**PE 18:1_20:5**

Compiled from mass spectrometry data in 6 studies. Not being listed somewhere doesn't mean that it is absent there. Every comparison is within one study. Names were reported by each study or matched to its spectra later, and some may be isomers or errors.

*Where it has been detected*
* wing (Bombyx mori) | 1 study
* HEK293T cells (Homo sapiens) | 1 study
* milk (Mus musculus) | 1 study
* heart (Mus musculus) | 1 study
* liver (Mus musculus) | 1 study
* macrophages (Mus musculus) | 1 study